# Intracellular metabolites of Prochlorococcus strain MIT9301 under nutrient-replete low light

MIT9301 is a high-light-adapted HLII-clade strain of Prochlorococcus, the most abundant ecotype in shallow tropical and subtropical waters. Axenic cultures were grown in nutrient-replete natural seawater medium at 10 µmol photons/m2/s. Cells were captured on 0.1-µm filters in exponential growth and extracted with cold acidified organic solvent, and a targeted panel of metabolites was quantified per cell by LC-MS/MS in positive ion mode.

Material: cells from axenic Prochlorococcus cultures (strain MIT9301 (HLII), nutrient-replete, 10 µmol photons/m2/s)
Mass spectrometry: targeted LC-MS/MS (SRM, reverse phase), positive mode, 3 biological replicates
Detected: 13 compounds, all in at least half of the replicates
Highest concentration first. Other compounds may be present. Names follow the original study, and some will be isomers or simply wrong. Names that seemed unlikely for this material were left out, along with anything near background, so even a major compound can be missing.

NADH
AMP
S-Adenosylmethionine
Arginine
Tyrosine
Spermidine
Phenylalanine
Hemin
Proline
Citrulline
Glutamine
S-Adenosylhomocysteine
Tryptophan

The nucleotide cofactor NADH and AMP lead the list, followed by S-adenosylmethionine and a set of amino acids including arginine, tyrosine and phenylalanine. Because the panel is targeted, the ranking covers only the compounds for which standards were included. NADH is labile, so its measured level may depend on how quickly cells were quenched.